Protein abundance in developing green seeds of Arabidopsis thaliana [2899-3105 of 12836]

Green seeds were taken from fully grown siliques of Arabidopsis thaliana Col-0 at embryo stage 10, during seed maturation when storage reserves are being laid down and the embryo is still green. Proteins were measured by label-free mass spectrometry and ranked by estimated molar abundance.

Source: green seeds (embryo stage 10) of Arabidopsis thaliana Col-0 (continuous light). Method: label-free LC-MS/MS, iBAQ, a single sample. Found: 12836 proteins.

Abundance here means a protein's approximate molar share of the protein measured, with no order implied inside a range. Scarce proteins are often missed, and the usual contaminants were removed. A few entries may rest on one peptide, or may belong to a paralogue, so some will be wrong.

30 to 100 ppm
gene	name
ADNT1	Mitochondrial adenine nucleotide transporter ADNT1
AIG2LB	AIG2-like protein B
AL7	PHD finger protein ALFIN-LIKE 7
ALDH22A1	Aldehyde dehydrogenase 22A1
ALN	Allantoinase
AMC5	Metacaspase-5
AMPD	AMP deaminase
ASA2	Anthranilate synthase alpha subunit 2, chloroplastic
At1g03210	Uncharacterized protein
At1g05150	Uncharacterized TPR repeat-containing protein At1g05150
At1g12200	Flavin-containing monooxygenase FMO GS-OX-like 2
At1g17620	(thale cress) hypothetical protein
At1g21065	Uncharacterized protein At1g21065
At1g23750	F5O8.30 protein
At1g27530	Ubiquitin-fold modifier-conjugating enzyme 1
At1g28660	GDSL esterase/lipase At1g28660
At1g30470	SIT4 phosphatase-associated family protein
At1g41830	AT1G41830 protein
At1g52780	RING-type E3 ubiquitin transferase
At1g55090	Glutamine-dependent NAD(+) synthetase
At1g64330	At1g64330
At1g70570	Anthranilate phosphoribosyltransferase
At1g71170	Probable 3-hydroxyisobutyrate dehydrogenase-like 2, mitochondrial
At1g71690	Uncharacterized protein
At1g71840	Transducin family protein / WD-40 repeat family protein
At1g73180	Eukaryotic translation initiation factor 2A
At1g78140	Uncharacterized methyltransferase At1g78140, chloroplastic
At2g01410	NHL domain-containing protein
At2g01630	Glucan endo-1,3-beta-glucosidase 3
At2g14880	DM2 domain-containing protein
At2g25310	ER membrane protein complex subunit-like protein (DUF2012)
At2g26210	Uncharacterized protein At2g26210
At2g32600	At2g32600/T26B15.16
At2g34160	Uncharacterized protein At2g34160
At2g34970	Translation initiation factor eIF2B subunit epsilon
At2g38180	GDSL esterase/lipase At2g38180
At3g02420	AT3g02420/F16B3_5
At3g03980	NADPH-dependent aldehyde reductase-like protein, chloroplastic
At3g07000	Zinc finger PHD-type domain-containing protein
At3g07300	Translation initiation factor eIF2B subunit beta
At3g08780	AT3g08780/F17O14_25
At3g08943	ARM repeat superfamily protein
At3g10200	Probable methyltransferase PMT6
At3g10780	Transmembrane emp24 domain-containing protein p24delta6
AT3G11070	
At3g17130	Plant invertase/pectin methylesterase inhibitor superfamily protein
At3g17155	Defensin-like protein 46
At3g19990	Uncharacterized protein At3g19990
At3g20920	Translocation protein SEC62
At3g21600	Senescence/dehydration-associated protein-like protein
At3g48380	Probable Ufm1-specific protease
At3g48980	Uncharacterized protein At3g48980
At3g50390	At3g50390
At3g57990	Uncharacterized protein
At3g59500	Integral membrane HRF1 family protein
At3g62110	AT3g62110
At4g02370	AT4g02370 protein
At4g02480	Uncharacterized protein At4g02480
At4g09040	Uncharacterized protein AT4g09040
At4g10330	(thale cress) hypothetical protein
AT4G17100	
At4g17260	L-lactate dehydrogenase
At4g17480	Alpha/beta-Hydrolases superfamily protein
At4g27700	Rhodanese-like domain-containing protein 14, chloroplastic
At4g28480	DNAJ heat shock family protein
At4g29590	S-adenosyl-L-methionine-dependent methyltransferases superfamily protein
AT4G30996	
At4g32285	Probable clathrin assembly protein At4g32285
At4g33740	Myb-like protein X
At4g35360	Pantothenate kinase
At5g02570	Histone H2B.9
AT5G05520	
At5g14260	Uncharacterized protein At5g14260
At5g15610	Uncharacterized protein At5g15610
At5g40190	RNA ligase/cyclic nucleotide phosphodiesterase family protein
AT5G40490	
At5g42470	BRISC and BRCA1-A complex member 2
At5g42850	Thioredoxin-like protein Clot
At5g57700	Sialidase domain-containing protein
At5g58190	YTH domain-containing family protein
At5g58640	(thale cress) hypothetical protein
At5g62930	GDSL esterase/lipase At5g62930
At5g64270	Nuclear protein-like
At5g66090	Cell wall integrity/stress response component
ATPD	ATP synthase subunit delta, chloroplastic
ATS1	Glycerol-3-phosphate acyltransferase, chloroplastic
BGLU31	Beta-glucosidase 31
BIM2	Transcription factor BIM2
CALS9	Callose synthase 9
CBBY	CBBY-like protein
CDC5	Cell division cycle 5-like protein
CLMP1	Protein CLMP1
CLPC2	Chaperone protein ClpC2, chloroplastic
CLPP4	ATP-dependent Clp protease proteolytic subunit 4, chloroplastic
CRWN1	Protein CROWDED NUCLEI 1
CYC1-2	Cytochrome c1 2, heme protein, mitochondrial
CYP37	Peptidyl-prolyl cis-trans isomerase CYP37, chloroplastic
CYP709B1	Cytochrome P450 709B1
CYP71B5	Cytochrome P450 71B5
DPBF4	ABSCISIC ACID-INSENSITIVE 5-like protein 3
DRP3B	Dynamin-related protein 3B
EIF4E1	Eukaryotic translation initiation factor 4E-1
EIF4G	Eukaryotic translation initiation factor 4G
EMB2769	
EXPB1	Expansin-B1
FDC1	Ferredoxin C 1, chloroplastic
FHIT	Bifunctional bis(5'-adenosyl)-triphosphatase/adenylylsulfatase FHIT
FKBP19	Peptidyl-prolyl cis-trans isomerase FKBP19, chloroplastic
FREE1	Protein FREE1
GATB	Glutamyl-tRNA(Gln) amidotransferase subunit B, chloroplastic/mitochondrial
GC6	Golgin candidate 6
GEM	GLABRA2 expression modulator
GNTI	Alpha-1,3-mannosyl-glycoprotein 2-beta-N-acetylglucosaminyltransferase
GSTU5	Glutathione S-transferase U5
GT17	Probable xyloglucan galactosyltransferase GT17
GULLO2	L-gulonolactone oxidase 2
GYRA	DNA gyrase subunit A, chloroplastic/mitochondrial
HISN5A	Imidazoleglycerol-phosphate dehydratase 1, chloroplastic
HMGB2	High mobility group B protein 2
HSP70-16	Heat shock 70 kDa protein 16
HTD1	Protein HEAT STRESS TOLERANT DWD 1
I-2	Protein phosphatase inhibitor 2
IQD28	Protein IQ-DOMAIN 28
KDSA2	2-dehydro-3-deoxyphosphooctonate aldolase 2
KOC1	Protein KINASE OF THE OUTER CHLOROPLAST MEMBRANE 1
KPNB1	Importin subunit beta-1
LSF1	Phosphoglucan phosphatase LSF1, chloroplastic
LSM6A	Sm-like protein LSM6A
MAMYB	Transcription factor MAMYB
MAN7	Mannan endo-1,4-beta-mannosidase 7
MFP1	MAR-binding filament-like protein 1
MSRB6	Peptide methionine sulfoxide reductase B6
MSSP2	Monosaccharide-sensing protein 2
NPF4.1	Protein NRT1/ PTR FAMILY 4.1
NRPB2	DNA-directed RNA polymerase II subunit 2
OEP61	Outer envelope protein 61
OFUT15	O-fucosyltransferase 15
PAP9	Probable plastid-lipid-associated protein 9, chloroplastic
PAPP5	Serine/threonine-protein phosphatase 5
PDS	15-cis-phytoene desaturase, chloroplastic/chromoplastic
PEX11D	Peroxisomal membrane protein 11D
PGDH2	D-3-phosphoglycerate dehydrogenase 2, chloroplastic
PHB2	Prohibitin-2, mitochondrial
PLR3	Probable pinoresinol-lariciresinol reductase 3
PP16-2	16 kDa phloem protein 2
PPC4-2	Probable protein phosphatase 2C 21
PPD6	PsbP domain-containing protein 6, chloroplastic
PSAG	Photosystem I reaction center subunit V, chloroplastic
PTC52	Protochlorophyllide-dependent translocon component 52, chloroplastic
PUB1	Probable ubiquitin conjugation factor E4
PUX10	Plant UBX domain-containing protein 10
PUX4	Plant UBX domain-containing protein 4
PUX5	Plant UBX domain-containing protein 5
PUX8	Plant UBX domain-containing protein 8
QCR7-1	Cytochrome b-c1 complex subunit 7-1, mitochondrial
QQT2	GPN-loop GTPase QQT2
RABD1	Ras-related protein RABD1
RACK1B	Small ribosomal subunit protein RACK1y
REM19	B3 domain-containing protein REM19
RFS4	Probable galactinol--sucrose galactosyltransferase 4
RH20	DEAD-box ATP-dependent RNA helicase 20
RH21	DEAD-box ATP-dependent RNA helicase 21
RH3	DEAD-box ATP-dependent RNA helicase 3, chloroplastic
RLP29	Receptor like protein 29
RPL18AD	Large ribosomal subunit protein eL20w
rpl23-A	Large ribosomal subunit protein uL23cz/uL23cy
RPN9B	26S proteasome non-ATPase regulatory subunit 13 homolog B
rps18	Small ribosomal subunit protein bS18c
RPS19	Small ribosomal subunit protein uS19m
RPS19B	Small ribosomal subunit protein eS19y
RPS31	Small ribosomal subunit protein bTHXc
rps8	Small ribosomal subunit protein uS8c
RTNLB5	Reticulon-like protein B5
RZ1C	Glycine-rich RNA-binding protein RZ1C
SAC7	Phosphoinositide phosphatase SAC7
SBT1.6	Subtilisin-like protease SBT1.6
SBT2.1	Subtilisin-like protease SBT2.1
SCAMP4	Secretory carrier-associated membrane protein 4
SCPL45	Serine carboxypeptidase-like 45
SDR	Tropinone reductase homolog At2g29360
SEOB	Protein SIEVE ELEMENT OCCLUSION B
SKIP	SNW/SKI-interacting protein
SPT16	FACT complex subunit SPT16
SSL10	Protein STRICTOSIDINE SYNTHASE-LIKE 10
SUN1	SUN domain-containing protein 1
SUN2	SUN domain-containing protein 2
SWEET15	Bidirectional sugar transporter SWEET15
TAAC	Thylakoid ADP,ATP carrier protein, chloroplastic
TFCA	Tubulin-folding cofactor A
TH1	Thiamine biosynthetic bifunctional enzyme TH1, chloroplastic
TIM50	Mitochondrial import inner membrane translocase subunit TIM50
TMN6	Transmembrane 9 superfamily member 6
TOL3	TOM1-like protein 3
TS2	Threonine synthase 2, chloroplastic
TTL	Uric acid degradation bifunctional protein TTL
UBA2A	UBP1-associated protein 2A
UBP1B	Oligouridylate-binding protein 1B
UGT74B1	UDP-glycosyltransferase 74B1
UGT80A2	Sterol 3-beta-glucosyltransferase UGT80A2
UKL3	Uridine kinase-like protein 3
UROS	Uroporphyrinogen-III synthase, chloroplastic
VAC14	Protein VAC14 homolog
VAMP714	Vesicle-associated membrane protein 714
VHA-c''1	V-type proton ATPase subunit c''1
VLN4	Villin-4
XTH20	Xyloglucan endotransglucosylase/hydrolase protein 20
YSL6	Probable metal-nicotianamine transporter YSL6